== Kernel metabolites of two Chinese chestnut cultivars with contrasting browning at harvest ==

Kernels of freshly harvested nuts from two Chinese chestnut (Castanea mollissima) cultivars were compared before any storage. 'Yanshanzaofeng' resists kernel browning during cold storage and 'Yanlong' is prone to it. Browning is generally attributed to oxidation of phenolic compounds, which in chestnut include abundant hydrolysable tannins. Metabolites were measured by widely targeted UPLC-MS/MS.

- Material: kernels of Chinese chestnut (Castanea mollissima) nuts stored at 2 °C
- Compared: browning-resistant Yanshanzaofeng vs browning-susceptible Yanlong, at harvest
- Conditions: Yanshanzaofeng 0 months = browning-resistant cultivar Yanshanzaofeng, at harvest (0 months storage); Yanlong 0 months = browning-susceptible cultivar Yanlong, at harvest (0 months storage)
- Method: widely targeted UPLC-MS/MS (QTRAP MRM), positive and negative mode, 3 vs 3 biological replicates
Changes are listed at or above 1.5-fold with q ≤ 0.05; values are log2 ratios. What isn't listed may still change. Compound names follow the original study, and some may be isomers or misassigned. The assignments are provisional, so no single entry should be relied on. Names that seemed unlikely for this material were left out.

Of 119 compounds compared, 13 were higher and 10 lower in “Yanshanzaofeng 0 months” than in “Yanlong 0 months”.

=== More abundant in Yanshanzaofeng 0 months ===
- Hydroxycinnamoylquinic acid (tentative) | +1.6, 3/3 agree, q=3e-05
- Pyridoxamine | +1.4, 3/3 agree, q=0.0003
- Cryptochlorogenic acid (tentative) | +1.3, 3/3 agree, q=0.0002
- 4-Hydroxybenzoic acid | +1.1, 3/3 agree, q=0.0001
- Deoxycytidine | +1.0, 3/3 agree, q=0.03
- Proline (tentative) | +0.9, 3/3 agree, q=3e-05
- 3-Phosphoglyceric acid | +0.8, 3/3 agree, q=0.0001
- Phosphoenolpyruvic acid | +0.8, 3/3 agree, q=0.0002
- Guanine (tentative) | +0.8, 3/3 agree, q=0.003
- Malic acid | +0.7, 3/3 agree, q=5e-05
- LPE 18:3 (tentative) | +0.7, 3/3 agree, q=0.003
- LPE 18:1 (tentative) | +0.7, 3/3 agree, q=0.0002
- Adenine (tentative) | +0.6, 3/3 agree, q=0.002

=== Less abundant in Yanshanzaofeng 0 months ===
- Ellagic acid-4-O-glucoside | -2.0, 3/3 agree, q=0.0003
- Phosphoethanolamine | -1.4, 3/3 agree, q=7e-05
- Methyl gallate (tentative) | -1.3, 3/3 agree, q=0.0002
- Hyperoside (tentative) | -1.3, 3/3 agree, q=0.0002
- Ascorbic acid | -1.0, 3/3 agree, q=0.0001
- Glutathione | -1.0, 3/3 agree, q=0.0001
- Isoquercitrin (tentative) | -0.9, 3/3 agree, q=0.0001
- UDP-glucose | -0.8, 3/3 agree, q=0.0001
- Thiamine | -0.8, 3/3 agree, q=0.0004
- UDP-galactose | -0.7, 3/3 agree, q=0.0001

At harvest 'Yanshanzaofeng' kernels held less ellagic acid glucoside, methyl gallate, hyperoside and isoquercitrin than 'Yanlong', as well as less ascorbic acid and glutathione. They held more hydroxycinnamoylquinic acids and more of the glycolytic intermediates 3-phosphoglycerate and phosphoenolpyruvate. Differences between cultivars in freshly harvested nuts can partly reflect differences in ripening stage, so they need not persist through storage.